== Metabolites in tomato rhizosphere soil with and without Ralstonia solanacearum inoculation at 35 °C ==

Tomato plants were grown at a high temperature of 35 °C, which favours bacterial wilt. Some were inoculated with Ralstonia solanacearum and the rest were left uninoculated. Soil adhering within about 2 mm of the roots was collected as rhizosphere soil and analysed by untargeted LC-MS in positive ion mode.

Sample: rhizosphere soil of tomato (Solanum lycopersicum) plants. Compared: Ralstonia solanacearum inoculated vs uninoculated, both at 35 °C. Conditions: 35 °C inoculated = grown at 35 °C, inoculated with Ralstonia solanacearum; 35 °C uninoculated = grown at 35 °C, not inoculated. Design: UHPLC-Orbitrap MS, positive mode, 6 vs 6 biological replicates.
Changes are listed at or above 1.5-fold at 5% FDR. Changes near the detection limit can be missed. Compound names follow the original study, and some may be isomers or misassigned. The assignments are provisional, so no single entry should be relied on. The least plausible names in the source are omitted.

Of 35 compounds compared, 18 were higher and 1 lower in “35 °C inoculated” than in “35 °C uninoculated”.

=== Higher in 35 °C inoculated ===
compound	fold	replicates_agreeing
Pro-Ile	36×	6/6
Deoxyadenosine	11×	6/6
Cytosine	8.7×	6/6
Leu-Phe	6.5×	6/6
Phe-Pro	6.4×	6/6
Guanine	5.9×	6/6
Tomatine	5.8×	6/6
Tomatidine	4.2×	6/6
Phenylalanine	3.4×	6/6
Proline	3.4×	6/6
Guanosine	3.3×	6/6
Ribose	3×	6/6
Pantothenic acid	2.9×	6/6
Choline	2.4×	6/6
Nicotinic acid	2.3×	6/6
Betaine	2.1×	6/6
5'-Methylthioadenosine	1.9×	6/6
Riboflavin	1.9×	6/6

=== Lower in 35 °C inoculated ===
compound	fold	replicates_agreeing
Trehalose	1.8×	6/6

The dipeptide Pro-Ile shows the largest rise, and deoxyadenosine, cytosine and guanine also rise strongly, alongside other dipeptides, phenylalanine and proline. Tomatine and tomatidine increase as well. Trehalose falls, and the rhizosphere material cannot separate plant-derived from microbe-derived compounds.